**beta-Alanine**

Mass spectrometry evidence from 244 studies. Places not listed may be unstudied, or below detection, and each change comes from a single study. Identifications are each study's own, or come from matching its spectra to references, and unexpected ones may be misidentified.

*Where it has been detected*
  blood plasma (Homo sapiens) — 19 studies
  feces (Mus musculus) — 15 studies
  feces (Homo sapiens) — 13 studies
  blood serum (Mus musculus) — 13 studies
  blood serum (Homo sapiens) — 9 studies
  liver (Mus musculus) — 9 studies
  urine (Homo sapiens) — 6 studies
  blood plasma (Mus musculus) — 4 studies
  root (Arabidopsis thaliana) — 3 studies
  cultured cells (Escherichia coli) — 3 studies
  colon contents (Mus musculus) — 3 studies
  cecal contents (Mus musculus) — 3 studies
  gastrocnemius muscle (Mus musculus) — 3 studies
  brain (Mus musculus) — 3 studies
  feces (Rattus norvegicus) — 3 studies
  shoot (Arabidopsis thaliana) — 2 studies
  leaf (Arabidopsis thaliana) — 2 studies
  larva (Danio rerio) — 2 studies
  head (Drosophila melanogaster) — 2 studies
  HepG2 cells (Homo sapiens) — 2 studies
  Jurkat cells (Homo sapiens) — 2 studies
  breast milk (Homo sapiens) — 2 studies
  intestinal contents (Mus musculus) — 2 studies
  kidney (Mus musculus) — 2 studies
  immortalized bone marrow-derived macrophages (Mus musculus) — 2 studies
  embryonic fibroblasts (Mus musculus) — 2 studies
  seed (Oryza sativa) — 2 studies
  grain (Oryza sativa) — 2 studies
  blood serum (Rattus norvegicus) — 2 studies
  liver (Rattus norvegicus) — 2 studies
  cecal content (Rattus norvegicus) — 2 studies
  urine (Rattus norvegicus) — 2 studies
  tuber (Solanum tuberosum) — 2 studies
  blood serum (Sus scrofa) — 2 studies
  skin (Ahaetulla prasina) — 1 study
  leaf (Amaranthus caudatus) — 1 study
  seed (Amaranthus caudatus) — 1 study
  leaf (Amaranthus cruentus) — 1 study
  seed (Amaranthus cruentus) — 1 study
  leaf (Amaranthus hypochondriacus) — 1 study
  seed (Amaranthus hypochondriacus) — 1 study
  hindgut (Apis mellifera) — 1 study
  seedling (Arabidopsis thaliana) — 1 study
  cell suspension culture (Arabidopsis thaliana) — 1 study
  aerial parts (Arabidopsis thaliana) — 1 study
  seed (Arabidopsis thaliana) — 1 study
  conidia (Aspergillus nidulans) — 1 study
  cultured cells (Bacteria) — 1 study
  taproot (Beta vulgaris) — 1 study
  midgut (Bombyx mori) — 1 study
  rumen fluid (Bos taurus) — 1 study
  milk (Bos taurus) — 1 study
  mammary gland (Bos taurus) — 1 study
  mammary epithelial cells (Bos taurus) — 1 study
  shoot (Brassica napus) — 1 study
  cultured cells (Candida albicans) — 1 study
  cultured cells (Candida glabrata) — 1 study
  skin (Capra hircus) — 1 study
  Vero cells (Chlorocebus aethiops) — 1 study
  visceral mass (Corbicula fluminea) — 1 study
  needle (Cryptomeria fortunei) — 1 study
  larva (Danio rerio with Streptococcus pneumoniae) — 1 study
  cultured cells (Ditylum sp.) — 1 study
  whole body (Drosophila melanogaster) — 1 study
  hemolymph (Drosophila melanogaster) — 1 study
  third instar larva (Drosophila melanogaster) — 1 study
  cultured cells (Dunaliella sp.) — 1 study
  cultured cells (Emiliania huxleyi) — 1 study
  epidermis (Epinephelus fuscoguttatus x Epinephelus lanceolatus) — 1 study
  blood plasma (Equus caballus) — 1 study
  feces (Felis catus) — 1 study
  blood plasma (Gallus gallus) — 1 study
  blood plasma (Gallus gallus with Mycoplasma synoviae) — 1 study
  liver (Gallus gallus) — 1 study
  hypocotyl (Glycine max with Rhizoctonia solani) — 1 study
  tempeh (Glycine max with Rhizopus sp.) — 1 study
  leaf (Glycine soja) — 1 study
  root (Glycine soja) — 1 study
  HEK293 cells (Homo sapiens) — 1 study
  iPSC-derived cardiomyocytes (Homo sapiens) — 1 study
  HONE-1 cells (Homo sapiens) — 1 study
  H1792 cells (Homo sapiens) — 1 study
  colostrum (Homo sapiens) — 1 study
  monocytes (Homo sapiens) — 1 study
  biliary organoids (Homo sapiens) — 1 study
  bronchial epithelial lining fluid (Homo sapiens) — 1 study
  nasal lavage fluid (Homo sapiens) — 1 study
  sputum (Homo sapiens) — 1 study
  B cells (Homo sapiens) — 1 study
  B cells (Homo sapiens with Human gammaherpesvirus 4) — 1 study
  PC-3M cells (Homo sapiens) — 1 study
  ciPTEC cells (Homo sapiens) — 1 study
  Calu-3 cells (Homo sapiens) — 1 study
  skin (Homo sapiens) — 1 study
  patient-derived xenograft tumor (Homo sapiens with Mus musculus) — 1 study
  breast tumor (Homo sapiens) — 1 study
  leukocytes (Homo sapiens) — 1 study
  THP-1 cells (Homo sapiens) — 1 study
  saliva (Homo sapiens) — 1 study
  MCF-7 cells (Homo sapiens) — 1 study
  MDA-MB-231 cells (Homo sapiens) — 1 study
  HSC-3 cells (Homo sapiens) — 1 study
  ciPTEC-14.4 cells (Homo sapiens) — 1 study
  liver (Homo sapiens) — 1 study
  nasal mucus (Homo sapiens) — 1 study
  MOLT-16 cells (Homo sapiens) — 1 study
  colorectum (Homo sapiens) — 1 study
  OVCAR-8 cells (Homo sapiens) — 1 study
  786-O cells (Homo sapiens) — 1 study
  pancreas (Homo sapiens) — 1 study
  Panc 10.05 cells (Homo sapiens) — 1 study
  leaf (Hordeum vulgare) — 1 study
  ISE6 cells (Ixodes scapularis) — 1 study
  ISE6 cells (Ixodes scapularis with Anaplasma phagocytophilum) — 1 study
  ISE6 cells (Ixodes scapularis with Borrelia burgdorferi) — 1 study
  ISE6 cells (Ixodes scapularis with Rickettsia buchneri) — 1 study
  cultured cells (Klebsiella pneumoniae) — 1 study
  shoot (Lotus burttii) — 1 study
  shoot (Lotus corniculatus) — 1 study
  shoot (Lotus creticus) — 1 study
  shoot (Lotus filicaulis) — 1 study
  shoot (Lotus japonicus) — 1 study
  shoot (Lotus tenuis) — 1 study
  shoot (Lotus uliginosus) — 1 study
  bud (Lycium barbarum) — 1 study
  seed (Medicago truncatula) — 1 study
  bone marrow mesenchymal stromal cells (Mus musculus) — 1 study
  lung (Mus musculus with Aspergillus fumigatus) — 1 study
  hepatocellular carcinoma (Mus musculus) — 1 study
  feces (Mus musculus with Rhizopus microsporus) — 1 study
  MSIE cells (Mus musculus) — 1 study
  heart (Mus musculus) — 1 study
  mammary epithelial organoids (Mus musculus) — 1 study
  lung (Mus musculus) — 1 study
  lens (Mus musculus) — 1 study
  lens fiber cells (Mus musculus) — 1 study
  epididymal white adipose tissue (Mus musculus) — 1 study
  skeletal muscle (Mus musculus) — 1 study
  bone marrow-derived macrophages (Mus musculus) — 1 study
  embryonic stem cells (Mus musculus) — 1 study
  placenta (Mus musculus) — 1 study
  cerebral cortex (Mus musculus) — 1 study
  B cells (Mus musculus) — 1 study
  quadriceps muscle (Mus musculus) — 1 study
  induced renal tubular epithelial cells (Mus musculus) — 1 study
  mIMCD-3 cells (Mus musculus) — 1 study
  uterus (Mus musculus) — 1 study
  leaf (Nicotiana tabacum with Enterobacter hormaechei) — 1 study
  leaf (Nicotiana tabacum) — 1 study
  longissimus dorsi muscle (Ovis aries) — 1 study
  rumen contents (Ovis aries) — 1 study
  fruit (Panax ginseng) — 1 study
  hepatopancreas (Penaeus vannamei) — 1 study
  cultured cells (Phaeodactylum tricornutum) — 1 study
  leaf (Pisum sativum) — 1 study
  cultured cells (Salmonella enterica) — 1 study
  ovary (Solanum lycopersicum) — 1 study
  cultured cells (Staphylococcus aureus) — 1 study
  cultured cells (Streptomyces clavuligerus) — 1 study
  cultured cells (Streptomyces virginiae) — 1 study
  embryo (Strongylocentrotus purpuratus) — 1 study
  feces (Sus scrofa) — 1 study
  cervix (Sus scrofa) — 1 study
  heart (Sus scrofa) — 1 study
  spike (Triticum aestivum) — 1 study
  anther (Triticum aestivum with Fusarium graminearum) — 1 study
  leaf (Vitis vinifera) — 1 study
  grassland soil (microbial community) — 1 study
  soil (microbial community with Glycine max) — 1 study
  hindgut (microbial community with Apis mellifera) — 1 study
  supragingival dental plaque (microbial community with Homo sapiens) — 1 study

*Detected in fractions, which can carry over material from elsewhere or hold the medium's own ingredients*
  root exudate, root exudates (Achillea millefolium) — 1 study
  root exudate, root exudates (Alopecurus pratensis) — 1 study
  seedling, exudate (Arabidopsis thaliana) — 1 study
  leaf surface, surface wash (Arabidopsis thaliana) — 1 study
  root exudate, root exudates (Arrhenatherum elatius) — 1 study
  root exudate, root exudates (Dactylis glomerata) — 1 study
  cultured cells, cell extract (Escherichia coli) — 1 study
  PANC-1 cells, culture medium (Homo sapiens) — 1 study
  HepaRG cells, culture medium (Homo sapiens) — 1 study
  leaf, apoplast (Hordeum vulgare) — 1 study
  leaf, apoplast (Hordeum vulgare with Xanthomonas translucens) — 1 study
  cultured cells, culture medium (Lacticaseibacillus rhamnosus) — 1 study
  leaf surface, surface exudates (Lactuca sativa with Escherichia coli) — 1 study
  root exudate, root exudates (Lolium perenne) — 1 study
  cultured cells, culture medium (Morganella morganii) — 1 study
  MSIE cells, culture medium (Mus musculus) — 1 study
  mammary epithelial organoids, culture medium (Mus musculus) — 1 study
  root, root exudates (Plantago lanceolata) — 1 study
  root exudate, root exudates (Poa pratensis) — 1 study
  cultured cells, culture medium (Proteus mirabilis) — 1 study
  root exudate, root exudates (Ranunculus acris) — 1 study
  cultured cells, culture medium (Staphylococcus aureus) — 1 study
  cultured cells, culture medium (Streptomyces sp. HU2014) — 1 study
  seawater, dissolved fraction (microbial community) — 1 study

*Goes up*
  Fusarium graminearum co-culture 24 h vs 0 h, in anthers of Triticum aestivum plants at flowering: 2.9-fold (n=3)
  48 h vs 24 h after inoculation (after glucose depletion), ATG1-complemented strain, in Candida albicans cells grown in YPD batch culture: 2.9-fold (n=3)
  72 h vs 24 h after inoculation (after glucose depletion), ATG1-complemented strain, in Candida albicans cells grown in YPD batch culture: 3.8-fold (n=3)
  IPTG plus PPDA vs no inducer, BL21(IL3) pET15b-eGFP, in methanol extracts of Escherichia coli BL21-derived expression strains grown in LB: 1.8-fold (n=3)
  inflammatory bowel disease vs healthy controls, in human feces: 2.2-fold (n=43)
  ecotype GS2 vs ecotype GS1, both under low potassium stress, in leaves of wild soybean (Glycine soja) seedlings: 2.2-fold (n=4)
  cultivar Hopi Red Dye vs Golden Giant, in leaves of 2-month-old greenhouse-grown Amaranthus cruentus plants: 1.6-fold (n=3)
  intermittent fasting vs control, in liver tissue of mice with MAFLD-associated hepatocellular carcinoma: 2.6-fold (n=5)
  tumor (oncogenes induced) vs normal (never induced), in 3D organoids grown from primary mammary epithelial cells of TetO-cMYC/TetO-Neu/MMTV-rtTA mice: 2-fold (n=13)
  residual (oncogenes induced then withdrawn) vs normal (never induced), in 3D organoids grown from primary mammary epithelial cells of TetO-cMYC/TetO-Neu/MMTV-rtTA mice: 1.9-fold (n=14)
  2 mM butyrate (2 days) vs untreated, in immortalized mouse small intestinal epithelial (MSIE) cells: 2.9-fold (n=4)
  pollinated vs unpollinated, 4 days after anthesis, wild type, in ovaries of Solanum lycopersicum cv. Micro-Tom plants: 2.2-fold (n=6)
  procera mutant vs wild type, at anthesis, in ovaries of Solanum lycopersicum cv. Micro-Tom plants: 2.1-fold (n=6)
  procera mutant vs wild type, unpollinated, 2 days after anthesis, in ovaries of Solanum lycopersicum cv. Micro-Tom plants: 2.6-fold (n=6)
  procera mutant vs wild type, unpollinated, 4 days after anthesis, in ovaries of Solanum lycopersicum cv. Micro-Tom plants: 3.9-fold (n=6)
  PDAC tumor vs non-tumor pancreatic tissue, in pancreatic tissue from patients with pancreatic ductal adenocarcinoma: 2.1-fold (n=33)
  barren-tolerant ecotype GS2 vs common ecotype GS1, both under control potassium, in roots of wild soybean (Glycine soja) plants: 2.9-fold (n=4)
  200 mM NaCl (24 h) vs no NaCl, wild type, in whole 11-day-old Arabidopsis thaliana seedlings grown on agar plates: 1.7-fold (n=3)
  ahp2,3,5 triple mutant vs wild type, without NaCl, in whole 11-day-old Arabidopsis thaliana seedlings grown on agar plates: 1.6-fold (n=3)
  gradual NaCl stress up to 150 mM vs control, in shoots of Lotus japonicus MG-20 plants: 2-fold (n=6)
  deoxynivalenol vs water mock at 48 h, cultivar Remus, in treated spikelets with rachis from flowering ears of Triticum aestivum: 1.7-fold (n=5)
  deoxynivalenol vs water mock at 48 h, near-isogenic line C4, in treated spikelets with rachis from flowering ears of Triticum aestivum: 1.8-fold (n=5)
  Kelch13 depletion vs parental TIR1, both 36 h auxin, in Toxoplasma gondii RH tachyzoites grown in human foreskin fibroblasts and harvested at room temperature: 2.9-fold (n=5)

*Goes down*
  antimycin A plus 2-deoxy-D-glucose (24 h, normoxia) vs serum-free vehicle, in human ciPTEC-14.4 conditionally immortalized proximal tubule epithelial cells: 3.2-fold (n=3)
  pooled human serum vs RPMI medium (2 h), in cells of the clinical Escherichia coli isolate MS14384: 13-fold (n=6)
  pooled human serum vs RPMI medium (2 h), in cells of the clinical Escherichia coli isolate MS14386: 2.9-fold (n=6)
  pooled human serum (2 h) vs RPMI 1640 medium, strain AJ218, in cells of Klebsiella pneumoniae clinical isolate AJ218: 1.8-fold (n=6)
  strain KPC2 vs strain AJ218, both in RPMI 1640 medium, in cells of Klebsiella pneumoniae clinical isolate KPC2 vs cells of Klebsiella pneumoniae clinical isolate AJ218: 1.5-fold (n=6)
  infants vs their mothers, in human feces: 1.8-fold (n=65)
  antibiotic treatment vs untreated, in feces of female C57BL/6J mice: 10-fold (n=8)
  redeye mutant vs iso31 control, in heads of mixed-sex adult Drosophila melanogaster on the iso31 background: 1.6-fold (n=5)
  glucose deprivation (14 h) vs high glucose, in human HSC-3 oral squamous cell carcinoma cells: 1.7-fold (n=5)
  LPS (100 ng/ml, 24 h) vs untreated, in polar metabolite extracts of mouse RAW 264.7 macrophage cells: 2-fold (n=3)
  14 vs 7 days after flowering, cultivar 9311, in developing grains of field-grown rice (Oryza sativa): 9.6-fold (n=4)
  NaCl up to 150 mM vs no added salt, in shoots of Lotus corniculatus var. San Gabriel plants: 1.8-fold (n=6)
  NaCl up to 150 mM vs no added salt, in shoots of Lotus filicaulis plants: 1.7-fold (n=6)
  NaCl up to 150 mM vs no added salt, in shoots of Lotus japonicus Gifu B129 plants: 2.3-fold (n=6)
  NaCl up to 150 mM vs no added salt, in shoots of Lotus uliginosus var. LE G27 plants: 1.7-fold (n=6)
  gradual NaCl stress up to 150 mM vs control, in shoots of Lotus corniculatus var. San Gabriel plants: 1.7-fold (n=6)
  gradual NaCl stress up to 150 mM vs control, in shoots of Lotus filicaulis plants: 2.1-fold (n=6)
  gradual NaCl stress up to 150 mM vs control, in shoots of Lotus japonicus Gifu B-129 plants: 2.4-fold (n=6)
  gradual NaCl stress up to 150 mM vs control, in shoots of Lotus uliginosus var. LE G27 plants: 3.2-fold (n=6)
  gradual NaCl up to 150 mM vs no added salt, in shoots of Lotus corniculatus var. San Gabriel plants: 1.7-fold (n=6)
  gradual NaCl up to 150 mM vs no added salt, in shoots of Lotus filicaulis plants: 2.1-fold (n=6)
  gradual NaCl up to 150 mM vs no added salt, in shoots of Lotus japonicus Gifu B129 plants: 2.5-fold (n=6)
  gradual NaCl up to 150 mM vs no added salt, in shoots of Lotus tenuis var. La Esmeralda plants: 1.6-fold (n=6)
  gradual NaCl up to 150 mM vs no added salt, in shoots of Lotus uliginosus LE G27 plants: 4.3-fold (n=5)
  late-maturing CE3027 vs early-maturing CE3130, both not grafted, in tubers of greenhouse-grown diploid potato lines: 3.1-fold (n=5)
  CE3027 scion vs CE3130 scion, both on CE3130 rootstock, in tubers of greenhouse-grown diploid potato lines: 2.2-fold (n=5)

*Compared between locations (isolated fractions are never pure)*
  induced renal tubular epithelial cells vs the embryonic fibroblasts they were reprogrammed from, both untreated, in Mus musculus: 3.5-fold higher (n=3)